**Tetracosyl caffeate**

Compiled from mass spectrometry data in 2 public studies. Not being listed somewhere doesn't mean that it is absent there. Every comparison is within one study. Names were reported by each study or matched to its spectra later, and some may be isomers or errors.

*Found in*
root (Arabidopsis thaliana)	2 studies

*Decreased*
tunicamycin (100 ng/ml) vs DMSO, wild type, in roots of 14-day-old Arabidopsis thaliana seedlings grown in vitro: 1.7x (n=6)
tunicamycin (100 ng/ml) vs DMSO, ire1a ire1b double mutant, in roots of 14-day-old Arabidopsis thaliana seedlings grown in vitro: 1.6x (n=6)